# Polar metabolites in fission yeast at 0.04% glucose compared with standard 2% glucose

Fission yeast (Schizosaccharomyces pombe) was cultured in EMM2 minimal medium with 0.04% (2.2 mM) glucose and compared with the standard 2% (111 mM). At this concentration division becomes stochastic, and it sits at the upper edge of the transition to quiescence. Polar metabolites were measured by HILIC LC-MS in negative ion mode.

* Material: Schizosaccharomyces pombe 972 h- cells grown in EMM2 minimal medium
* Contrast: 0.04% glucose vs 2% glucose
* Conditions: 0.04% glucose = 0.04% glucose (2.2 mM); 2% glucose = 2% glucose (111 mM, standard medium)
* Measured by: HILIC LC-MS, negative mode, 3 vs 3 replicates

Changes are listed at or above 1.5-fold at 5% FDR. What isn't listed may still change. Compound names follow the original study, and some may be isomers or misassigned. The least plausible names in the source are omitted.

Of 18 compounds compared, 3 were higher and 6 lower in “0.04% glucose” than in “2% glucose”.

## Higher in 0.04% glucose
Trehalose: 380×, 3/3 agree, q=1e-06; Glutathione disulfide: 4.8×, 3/3 agree, q=0.01; CTP: 2.2×, 3/3 agree, q=0.03.

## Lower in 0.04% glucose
Fructose 1,6-bisphosphate: 29×, 3/3 agree, q=0.0004; Xanthosine: 7.1×, 3/3 agree, q=0.0001; Fructose 6-phosphate: 5×, 3/3 agree, q=2e-05; Glycerophosphoinositol: 4.7×, 3/3 agree, q=0.0002; Glycerophosphoethanolamine: 3.5×, 3/3 agree, q=0.004; Inosine: 1.6×, 3/3 agree, q=0.02.

Trehalose accumulates nearly 400-fold, and oxidized glutathione and CTP also rise. Fructose 1,6-bisphosphate falls about 29-fold. Xanthosine, inosine and the glycerophospholipid breakdown products glycerophosphoinositol and glycerophosphoethanolamine are lower.